**Glycerol 1-phosphate**

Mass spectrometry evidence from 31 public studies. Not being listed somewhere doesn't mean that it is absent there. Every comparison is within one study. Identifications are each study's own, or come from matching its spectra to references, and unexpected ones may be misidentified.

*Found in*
  blood serum (Mus musculus)	3 studies
  kidney (Mus musculus)	2 studies
  liver (Aquarana catesbeiana)	1 study
  seed (Arabidopsis thaliana)	1 study
  root (Arachis hypogaea)	1 study
  cultured cells (Auxenochlorella pyrenoidosa)	1 study
  milk (Bos taurus)	1 study
  mammary gland (Bos taurus)	1 study
  leaf (Camellia sinensis)	1 study
  skin (Capra hircus)	1 study
  leaf (Glycine soja)	1 study
  glioma cells (Homo sapiens)	1 study
  umbilical vein endothelial cells (Homo sapiens)	1 study
  root (Medicago sativa)	1 study
  RAW264.7 cells (Mus musculus)	1 study
  liver (Mus musculus)	1 study
  cecal contents (Mus musculus)	1 study
  brain (Mus musculus)	1 study
  heart (Mus musculus)	1 study
  Th1 cells (Mus musculus)	1 study
  induced renal tubular epithelial cells (Mus musculus)	1 study
  mIMCD-3 cells (Mus musculus)	1 study
  testis (Mus musculus)	1 study
  longissimus dorsi muscle (Ovis aries)	1 study
  rumen contents (Ovis aries)	1 study
  cultured cells (Streptomyces virginiae)	1 study
  liver (Sus scrofa)	1 study
  IPEC-J2 cells (Sus scrofa)	1 study
  IPEC-J2 cells (Sus scrofa with Porcine epidemic diarrhea virus)	1 study
  IPEC-J2 cells (Sus scrofa with Rotavirus A)	1 study
  IPEC-J2 cells (Sus scrofa with Rotavirus A with Porcine epidemic diarrhea virus)	1 study
  agricultural soil (microbial community)	1 study

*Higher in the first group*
  LPS (100 ng/ml, 24 h) vs untreated — polar metabolite extracts of mouse RAW 264.7 macrophage cells — quantified only in LPS (n=3)
  NaCl stress (4 days) vs no salt — roots of hydroponically grown peanut (Arachis hypogaea cv. Luhua 14) seedlings — 2x (n=6)
  salt stress then 3-day recovery vs no salt — roots of hydroponically grown peanut (Arachis hypogaea cv. Luhua 14) seedlings — 3x (n=4)
  salt stress then 3-day recovery vs no salt — shoots of hydroponically grown peanut (Arachis hypogaea cv. Luhua 14) seedlings — quantified only in salt recovery (n=6)

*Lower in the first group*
  low florfenicol vs none, both with PLA microplastics — Auxenochlorella pyrenoidosa cells from 60-day co-cultures with lake-water bacteria — 1.7x (n=3)
  confrontation culture with fungal pathogen vs KH13 grown alone — mycelium of Streptomyces strain KH13 (Streptomyces virginiae) scraped from CPDA plates — 2.2x (n=3)
  ecotype GS2 vs ecotype GS1, both with normal potassium — leaves of wild soybean (Glycine soja) seedlings — 1.5x (n=4)
  LPS (1 µg/ml, 24 h) vs vehicle — mouse RAW 264.7 macrophage cells — 1.7x (n=7)

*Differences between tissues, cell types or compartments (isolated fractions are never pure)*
  induced renal tubular epithelial cells vs the embryonic fibroblasts they were reprogrammed from, both untreated — Mus musculus — 9.9x higher (n=3)